Metabolites in uterine flushing fluid from women with benign ovarian tumors (reverse-phase LC-MS, negative mode)

Uterine fluid was collected by flushing the uterine cavity with saline through a catheter in patients with gynecological disease, here those with benign ovarian tumors. The fluid was deproteinized with methanol and profiled by untargeted reverse-phase liquid chromatography–mass spectrometry in negative ion mode. The uterine cavity lies next to the fallopian tubes and ovaries, so its fluid was studied as a possible source of markers for ovarian disease.

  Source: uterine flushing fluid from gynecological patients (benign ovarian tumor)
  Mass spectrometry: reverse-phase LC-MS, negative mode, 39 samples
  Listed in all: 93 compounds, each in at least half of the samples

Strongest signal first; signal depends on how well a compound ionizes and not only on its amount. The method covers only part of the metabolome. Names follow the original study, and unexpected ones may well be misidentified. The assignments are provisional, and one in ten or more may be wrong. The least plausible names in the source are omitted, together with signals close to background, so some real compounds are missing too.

  PC 18:1_18:1
  LPC 16:0
  LPE 18:1
  Arachidonic acid
  LPE 20:4
  PC 16:0_22:4
  LPC 18:0
  LPE 18:2
  PC 16:0_16:0
  LPC 18:1
  PC 16:0_22:6
  Inosine
  Stearic acid
  LPC 18:2
  Oleic acid
  LPE 22:6
  Linoleic acid
  PE O-18:1/20:4
  PC 14:0_18:1
  PC 16:0_22:5
  Uridine
  LPE 16:0
  Docosahexaenoic acid
  Cer 18:1;O2/16:0
  Palmitic acid
  SM 18:1;O2/14:0
  13-HODE
  SM 18:1;O2/22:1
  LPC 20:4
  PE 20:4/P-18:1
  SM 18:1;O2/18:1
  SM 18:1;O2/24:1
  PE 16:0_22:6
  PC 18:0_22:6
  SM 18:1;O2/20:0
  FA 20:3
  PC 14:0_16:0
  Docosapentaenoic acid
  Guanosine
  Adrenic acid
  LPC 20:3
  LPC 16:1
  3-Hydroxydodecanoic acid
  Dehydroepiandrosterone sulfate
  LPC 22:6
  PC 14:0_18:2
  GMP
  EPA
  alpha-Linolenic acid
  MG 18:0
  UMP
  Glutathione disulfide
  Androsterone sulfate
  PE P-18:1/22:4
  Fructose 6-phosphate
  CMP
  PC 18:0_22:5
  MG 18:1
  FA 20:1
  LPC 14:0
  Behenic acid
  CAR 16:0
  Tryptophan
  Cer 18:0;O2/16:0
  PE 18:1_22:6
  Undecanedioic acid
  Pantothenic acid
  FA 24:1
  Heptadecanoic acid
  AMP
  Azelaic acid
  Indolelactic acid
  Bilirubin
  LPC O-18:0
  Tetradecanedioic acid
  Kynurenic acid
  Tricosanoic acid
  PC 18:1_22:6
  N-Acetylmethionine
  Thymidine
  Xanthosine
  Cer 18:1;O2/18:0
  Hippuric acid
  Lauric acid
  PC 18:0_22:4
  5'-Methylthioadenosine
  Myristic acid
  LPC 15:0
  Riboflavin
  CAR 12:0
  Sphingosine
  Phenylacetylglycine
  Adenosine

Glycerophospholipids dominate the list, mainly phosphatidylcholines and lysophosphatidylcholines and lysophosphatidylethanolamines, along with free fatty acids such as arachidonic, stearic and oleic acid. Nucleosides such as inosine and uridine are also prominent. Flushing fluid contains cells, cell debris and some blood, so not every compound comes from secreted fluid.